SM 39:0;O2

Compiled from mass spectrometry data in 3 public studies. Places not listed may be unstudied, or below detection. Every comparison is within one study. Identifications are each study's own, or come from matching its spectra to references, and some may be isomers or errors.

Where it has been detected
• young adult (Caenorhabditis elegans)	1 study
• whole organism (Caenorhabditis elegans)	1 study
• breast milk (Homo sapiens)	1 study